**Serum metabolites of BALB/c mice co-housed with pet store mice versus specific pathogen-free mice (negative-ion LC-MS)**

Specific pathogen-free lab mice meet few microbes and keep an immature, neonatal-like physiology. Co-housing them for four weeks with mice bought from pet stores passes on a more diverse gut microbiota and other microbes through contact and coprophagy. In the study this suppressed tumor growth, partly through a loss of Akkermansia muciniphila, a bacterium usually regarded as beneficial, and lower serum indole metabolites were linked to both. Serum from co-housed BALB/c mice was compared with serum from BALB/c mice kept under specific pathogen-free conditions, using untargeted reverse-phase LC-MS in negative ion mode.

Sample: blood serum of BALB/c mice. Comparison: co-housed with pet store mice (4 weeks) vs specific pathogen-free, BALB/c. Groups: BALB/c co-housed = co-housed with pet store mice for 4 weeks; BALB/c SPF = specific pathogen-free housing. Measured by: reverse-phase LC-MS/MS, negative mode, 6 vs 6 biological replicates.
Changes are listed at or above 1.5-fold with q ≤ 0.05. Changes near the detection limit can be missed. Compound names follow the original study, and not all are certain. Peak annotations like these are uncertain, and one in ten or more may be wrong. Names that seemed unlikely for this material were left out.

Of 192 compounds compared, 11 were higher and 13 lower in “BALB/c co-housed” than in “BALB/c SPF”.

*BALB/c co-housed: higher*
4-Hydroxycinnamic acid: 8x, q=6e-05; p-Cresol sulfate: 4.4x, q=0.008; Phenylacetylglycine: 3x, q=0.0007; Glutathione: 2.6x, q=0.006; Phenol: 2.5x, q=0.02; Hexanoylglycine: 2.3x, q=0.02; LPA 18:0: 2.1x, q=0.02; Uric acid: 1.8x, q=0.003; Pseudouridine: 1.8x, q=0.02; Xanthosine: 1.8x, q=0.003.
4-Hydroxybenzoic acid: 1.6x, q=0.007.

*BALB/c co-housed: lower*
Xanthurenic acid: 3.4x, q=0.007; PC 15:0_18:2: 3.2x, q=0.007; Phenylpyruvic acid: 2.9x, q=0.03; Hydrocinnamic acid: 2.4x, q=0.003; Indole-3-propionic acid: 2.2x, q=0.01; Tryptophan: 1.9x, q=0.01; N-Acetyltryptophan: 1.8x, q=0.02; Indole-3-acetic acid: 1.8x, q=0.02; LPE 18:1: 1.8x, q=0.02; Hippuric acid: 1.7x, q=0.03; LPE 18:2: 1.7x, q=0.003; LPE 20:4: 1.6x, q=0.02; LPC 18:2: 1.5x, q=0.02.

Tryptophan and several microbially derived aromatic metabolites fall in the co-housed mice: indole-3-propionic acid, indole-3-acetic acid, hydrocinnamic acid and hippuric acid are all lower. Other microbial products rise, including p-cresol sulfate, phenylacetylglycine and phenol, which points to a shift in gut microbial metabolism rather than a general loss. Co-housing also exposes mice to pathogens and other microbes, so not every change need come from the gut bacteria.